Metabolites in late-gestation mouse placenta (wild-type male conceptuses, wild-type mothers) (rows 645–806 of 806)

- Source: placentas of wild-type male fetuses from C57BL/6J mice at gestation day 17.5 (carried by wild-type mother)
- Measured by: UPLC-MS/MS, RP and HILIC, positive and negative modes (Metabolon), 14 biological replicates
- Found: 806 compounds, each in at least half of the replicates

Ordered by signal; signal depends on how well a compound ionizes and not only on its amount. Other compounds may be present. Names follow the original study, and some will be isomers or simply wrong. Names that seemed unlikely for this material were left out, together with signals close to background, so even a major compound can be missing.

Rank	Metabolite
645	p-Cresol sulfate
646	Cinnamoylglycine
647	Adenosine 2'-phosphate
648	Cadaverine
649	Linoleoylcholine (tentative)
650	Ketoleucine
651	N-Methylpipecolic acid
652	PC 18:0_18:0
653	N,N-Dimethyl-5-aminovaleric acid
654	Cytidylylcytidine (tentative)
655	Maleic acid
656	Maltohexaose
657	CAR 8:0;DC
658	Taurodeoxycholic acid
659	4-Hydroxyphenylpyruvic acid
660	Methionine sulfone
661	Homocitrulline
662	N-Acetylcadaverine
663	dCMP
664	FA 12:2 (tentative)
665	5-Methyluridine
666	7-Hydroxycholesterol
667	SM 39:2;O2 (tentative)
668	N-Palmitoyl serine
669	Erythritol
670	Arachidonoylcholine
671	3-Amino-2-piperidone
672	Palmitoleoyl ethanolamide (tentative)
673	Daidzein
674	N-Acetylglucosamine 1-phosphate
675	2-Hydroxydecanoic acid
676	Biopterin
677	Pi-Methylimidazoleacetic acid
678	2-Hydroxyoctanoic acid
679	S-Adenosylhomocysteine
680	Tyr-Gly
681	2-Hydroxybehenic acid
682	1-Carboxyethylhistidine
683	N6-Acetyllysine
684	Ascorbic acid
685	Retinol
686	Isocaproylglycine
687	Sebacic acid
688	DG 18:2_18:3 (tentative)
689	Ferulic acid 4-sulfate
690	2,3-Dihydroxy-2-methylbutanoic acid
691	CAR 26:1 (tentative)
692	LPA 20:4
693	3-Hydroxyoctanoic acid
694	2'-O-Methyluridine
695	Glycerophosphoserine (tentative)
696	3-Methyl-2-oxobutanoic acid
697	3-Methylhistidine
698	Quinic acid
699	2-Hydroxyeicosanoic acid (tentative)
700	Pentonic acid (tentative)
701	3-Hydroxyhexanoic acid
702	Phosphocreatine
703	Adipic acid
704	MG 20:2 (tentative)
705	SM 33:2;O2 (tentative)
706	2-Oxoglutaramic acid (tentative)
707	SM 18:0;O2/14:0 (tentative)
708	Ile-Gly
709	N-Acetylkynurenine
710	Octadecenedioic acid
711	Val-Gly
712	3-Methylglutaconic acid
713	Taurohyodeoxycholic acid
714	N-Oleoyl serine
715	3-Hydroxydecanoic acid
716	Phenylpyruvic acid
717	N2-Acetyllysine
718	PI 18:0_18:1 (tentative)
719	N4-Acetylcytidine
720	4-Methylhexanoylglycine
721	Enterolactone sulfate
722	2'-GMP (tentative)
723	Pterin
724	3-(3-Hydroxyphenyl)propionic acid sulfate
725	DG 14:0_18:2 (tentative)
726	Leu-Gly
727	5-Methylcytidine
728	3-Hydroxydodecanoic acid
729	6-Oxopiperidine-2-carboxylic acid
730	gamma-Glu-Cit (tentative)
731	N-Palmitoylglycine
732	Ala-Leu
733	Equol
734	3-Methoxytyrosine
735	FA 10:1 (tentative)
736	Sucrose
737	LacCer 18:1;O2/18:0 (tentative)
738	Cytidylyluridine (tentative)
739	N-Acetyltyrosine
740	4-Ethylphenol glucuronide
741	Leu-Gln (tentative)
742	Adenylyl-(3'-5')-uridine
743	Indole-3-acetic acid
744	Adenylyl(3'-5')cytidine
745	Ursodeoxycholic acid
746	Indole-3-propionic acid
747	2,3-Dihydroxyisovaleric acid
748	3-(3-Amino-3-carboxypropyl)uridine (tentative)
749	Indole-3-carboxylic acid
750	3-Hydroxyicosanoic acid (tentative)
751	Ascorbic acid 2-sulfate
752	CAR 18:1;DC (tentative)
753	Genistein
754	Deoxyguanosine
755	Phe-Ala
756	Hexadecanedioic acid
757	3-Indoleglyoxylic acid
758	4-Hydroxyhippuric acid
759	Isobutyrylglycine
760	2,3-Bisphosphoglyceric acid
761	S-(2-Carboxyethyl)cysteine
762	Gly-Ile
763	Tetradecanedioic acid
764	Guanylylcytidine
765	UDP
766	LPA 18:0
767	9,10-DiHOME
768	7alpha-Hydroxy-3-oxo-4-cholestenoic acid
769	FMN
770	Guaiacol sulfate
771	1-Methyl-5-imidazolelactic acid
772	12,13-DiHOME
773	Uridylylcytidine (tentative)
774	Pyrraline
775	N-Formylanthranilic acid
776	3-Hydroxyoctanoylglycine
777	5-Methyltetrahydrofolic acid
778	N-Acetylhistamine
779	4-Methylcatechol sulfate
780	Phenylpropionylglycine
781	Bilirubin (tentative)
782	Salicyluric acid
783	CAR 18:0;DC (tentative)
784	N-Acetylcitrulline
785	2-Aminooctanoic acid
786	3'-AMP
787	Dihydrobiopterin
788	Guanylyl-(3'-5')-uridine
789	Dodecanedioic acid
790	Thr-Phe
791	1,2,3-Benzenetriol sulfate
792	Phosphothreonine
793	Genistein sulfate (tentative)
794	Uridylyl-(3'-5')-adenosine
795	Adenylosuccinic acid
796	Glycitein sulfate
797	Uridylyl-(3'-5')-uridine
798	His-Ala
799	2-Methylbutyrylglycine
800	Dihydrocaffeic acid sulfate
801	2-Hydroxycaproic acid
802	Dihydroferulic acid sulfate
803	Xanthurenic acid
804	p-Cresol glucuronide (tentative)
805	4-Vinylcatechol sulfate
806	Adenylyladenosine (tentative)